# Membrane lipids of cultured Fusobacterium nucleatum ATCC 25586 (negative-mode LC-MS/MS)

Fusobacterium nucleatum is an oral and gut anaerobe that is enriched in colorectal tumours. Membranes from cultured cells were isolated by sonication and ultracentrifugation. Lipids were extracted with methyl tert-butyl ether and methanol and measured by targeted MRM mass spectrometry in negative ion mode. The work characterized the membranes targeted by a Fusobacterium-selective antimicrobial peptide, and annotations are based on retention time and ion transitions.

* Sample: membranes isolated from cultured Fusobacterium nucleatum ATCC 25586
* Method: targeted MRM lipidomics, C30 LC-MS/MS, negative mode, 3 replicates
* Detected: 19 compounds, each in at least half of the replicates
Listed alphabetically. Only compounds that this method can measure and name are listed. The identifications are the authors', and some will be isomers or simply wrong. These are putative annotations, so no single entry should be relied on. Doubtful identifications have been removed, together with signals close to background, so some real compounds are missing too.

* FA 14:1
* FA 16:1
* FA 18:1
* LPG 15:0
* LPG 16:0
* LPG 16:1
* LPG 17:0
* LPG 18:1
* Myristic acid
* PA 16:0_16:1
* PA 16:0_18:1
* Palmitic acid
* PE 14:0_16:0
* PE 16:0_16:1
* PE 16:0_18:1
* PE 16:1_16:1
* PE 18:1_18:1
* PG 14:0_16:0
* Stearic acid

The phospholipids span phosphatidylethanolamine, phosphatidylglycerol, lyso-phosphatidylglycerol and phosphatidic acid. Most carry 14:0, 16:0, 16:1 or 18:1 chains.